## Small molecules in whole Thitarodes xiaojinensis larvae infected with Ophiocordyceps sinensis (negative-mode LC-MS)

Ophiocordyceps sinensis is an insect-pathogenic fungus that infects ghost moth larvae in the soil, eventually killing and mummifying them before its fruiting body emerges, the prized 'Chinese cordyceps'. Laboratory-reared Thitarodes xiaojinensis larvae were inoculated with fungal blastospores at the 5th instar and collected as pooled 8th-instar larvae. The pool was freeze-dried, ground, extracted with methanol and analysed by reversed-phase LC-MS in negative ion mode.

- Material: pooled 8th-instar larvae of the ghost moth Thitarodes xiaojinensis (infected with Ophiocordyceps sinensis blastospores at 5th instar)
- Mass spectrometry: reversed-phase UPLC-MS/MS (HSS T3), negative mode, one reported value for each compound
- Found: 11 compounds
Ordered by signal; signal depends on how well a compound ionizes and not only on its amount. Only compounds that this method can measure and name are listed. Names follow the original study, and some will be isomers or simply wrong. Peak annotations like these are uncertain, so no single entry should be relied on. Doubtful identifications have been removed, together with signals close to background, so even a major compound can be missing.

- 2-Oxoglutaric acid
- Hypoxanthine
- Fructose
- Cystathionine
- Pyrophosphate
- Malic acid
- Taurine
- Linoleic acid
- Adenine
- S-Adenosylhomocysteine
- FMN

2-Oxoglutaric acid, a citric acid cycle intermediate, and hypoxanthine, a purine breakdown product, give the strongest signals, with fructose close behind. Because infected larvae carry fungal cells in their bodies, the extract mixes host and fungal metabolites. Cystathionine, an intermediate of sulfur amino acid metabolism, also ranks high.